# Gingival lipid changes in human periodontitis versus healthy gums

Gingival pocket biopsies from people with generalized periodontitis were compared with biopsies from clinically healthy sites. The healthy sites came from periodontally healthy people and from successfully treated, stable periodontitis patients. Periodontitis is a chronic inflammatory disease of the tooth-supporting tissues driven by the bacterial biofilm, and inflamed gingiva is infiltrated by immune cells. Lipids were profiled by reverse-phase LC-MS in positive ion mode.

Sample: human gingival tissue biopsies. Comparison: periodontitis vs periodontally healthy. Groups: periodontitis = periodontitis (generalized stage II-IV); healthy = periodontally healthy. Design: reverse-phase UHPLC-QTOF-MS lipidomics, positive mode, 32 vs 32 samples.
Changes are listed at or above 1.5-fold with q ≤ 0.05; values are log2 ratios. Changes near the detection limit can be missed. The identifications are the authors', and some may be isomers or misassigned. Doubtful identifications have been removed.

Of 184 compounds compared, 6 were higher and 4 lower in “periodontitis” than in “healthy”.

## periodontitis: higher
{"Compound": "LPC 20:4", "Log2 ratio": "+0.7", "Consistent replicates": "28/32"}
{"Compound": "PC 16:0_20:5", "Log2 ratio": "+0.7", "Consistent replicates": "29/32"}
{"Compound": "PE 16:0_20:4", "Log2 ratio": "+0.7", "Consistent replicates": "27/32"}
{"Compound": "PC 17:0_20:4", "Log2 ratio": "+0.7", "Consistent replicates": "25/32"}
{"Compound": "PC 16:0_22:6", "Log2 ratio": "+0.6", "Consistent replicates": "27/32"}
{"Compound": "PC 20:3_20:4", "Log2 ratio": "+0.6", "Consistent replicates": "25/32"}

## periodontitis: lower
{"Molecule": "TG 16:0_18:1_18:2", "Log2 ratio": -0.7, "Consistent replicates": "27/32"}
{"Molecule": "TG 16:0_18:1_18:1", "Log2 ratio": -0.7, "Consistent replicates": "27/32"}
{"Molecule": "TG 18:0_18:1_18:2", "Log2 ratio": -0.7, "Consistent replicates": "24/32"}
{"Molecule": "Cer 18:0;O2/16:0;O", "Log2 ratio": -0.6, "Consistent replicates": "24/32"}

The species higher in diseased tissue all carry polyunsaturated chains: lysophosphatidylcholine 20:4, arachidonate-containing PCs and PE 16:0_20:4, and PCs with 20:5 or 22:6. Common triacylglycerols built from palmitate, stearate, oleate and linoleate are lower. Because inflamed gingiva differs in cell make-up from healthy gingiva, these shifts may partly reflect immune infiltration rather than changes within resident cells.